**Saliva metabolites in elderly versus young healthy adults (Homo sapiens), HILIC LC-MS positive mode**

Healthy volunteers in Okinawa, Japan, elderly (around 76 years) and young (around 30 years), gave unstimulated saliva in the morning after fasting overnight. The saliva was quenched in cold methanol and filtered to remove proteins and debris. Polar metabolites were then profiled by hydrophilic-interaction LC-MS in positive ion mode.

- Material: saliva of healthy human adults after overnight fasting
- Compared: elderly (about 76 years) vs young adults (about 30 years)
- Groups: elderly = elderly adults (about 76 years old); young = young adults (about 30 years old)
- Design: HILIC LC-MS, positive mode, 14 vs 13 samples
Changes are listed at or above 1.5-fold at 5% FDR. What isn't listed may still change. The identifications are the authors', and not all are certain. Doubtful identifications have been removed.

Of 46 compounds compared, none was higher and 4 lower in “elderly” than in “young”.

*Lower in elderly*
Metabolite,Fold,Replicates agreeing,q
AMP,2.5-fold,12/14,0.05
Nicotinamide,2.5-fold,12/14,0.05
Adenosine,2.4-fold,13/14,0.05
Glutamic acid,2-fold,14/14,0.05

AMP, adenosine, nicotinamide and glutamic acid are lower in elderly saliva. The first two are a purine nucleotide and its nucleoside, and nicotinamide belongs to NAD metabolism. Glutamate is a taste-active amino acid, and the authors link its decline to reduced taste in older people, though saliva mixes contributions from glands, oral cells and microbes.